Methylimidazoleacetic acid

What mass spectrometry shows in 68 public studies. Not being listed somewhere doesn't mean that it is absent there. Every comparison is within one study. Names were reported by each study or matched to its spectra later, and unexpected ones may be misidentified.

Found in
feces (Mus musculus)  8 studies
liver (Mus musculus)  8 studies
blood serum (Mus musculus)  7 studies
blood serum (Homo sapiens)  6 studies
feces (Homo sapiens)  6 studies
blood plasma (Homo sapiens)  5 studies
blood plasma (Mus musculus)  5 studies
blood plasma (Bos taurus)  2 studies
urine (Homo sapiens)  2 studies
brain (Mus musculus)  2 studies
feces (Andrias davidianus)  1 study
rumen fluid (Bos grunniens)  1 study
feces (Bos taurus)  1 study
blood serum (Felis catus)  1 study
liver (Homo sapiens)  1 study
left atrial appendage (Homo sapiens)  1 study
cerebrospinal fluid (Homo sapiens)  1 study
blood plasma (Homo sapiens with Trypanosoma brucei)  1 study
oropharynx (Homo sapiens)  1 study
colon (Macaca fascicularis)  1 study
lung (Mus musculus)  1 study
duodenal contents (Mus musculus)  1 study
jejunal contents (Mus musculus)  1 study
ileal contents (Mus musculus)  1 study
colon contents (Mus musculus)  1 study
lung (Mus musculus with Aspergillus fumigatus)  1 study
colon (Mus musculus)  1 study
feces (Mus musculus with Limosilactobacillus fermentum)  1 study
kidney (Mus musculus)  1 study
abdominal aorta (Oryctolagus cuniculus)  1 study
blood serum (Rattus norvegicus)  1 study
liver (Rattus norvegicus)  1 study
blood plasma (Sus scrofa)  1 study
feces (Sus scrofa)  1 study
cecal content (Sus scrofa)  1 study
blood serum (Sus scrofa)  1 study

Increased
anemia of chronic renal failure vs healthy controls [blood serum of adults]: 7.4× (n=20)
chronic kidney disease vs healthy [human serum]: 9.4× (n=9)
critical vs asymptomatic COVID-19 [serum of adult COVID-19 patients without major comorbidities]: 1.9× (n=5)
fatal vs asymptomatic COVID-19 [serum of adult COVID-19 patients without major comorbidities]: 2.7× (n=16)
Yulin Tong Bu formula vs no treatment, both in PCOS model mice [feces of female C57BL/6 mice]: 3× (n=6)
unilateral ureteral obstruction (14 days) vs sham, proximal tubule Insig1 knockout [left kidneys of male C57BL/6J mice]: 2× (n=5)

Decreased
PCOS model (high-fat diet + DHEA) vs normal chow + vehicle [feces of female C57BL/6 mice]: 3.5× (n=6)

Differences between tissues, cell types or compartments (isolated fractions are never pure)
colonic vs duodenal contents, control mice [Mus musculus]: 5.7× higher (n=6)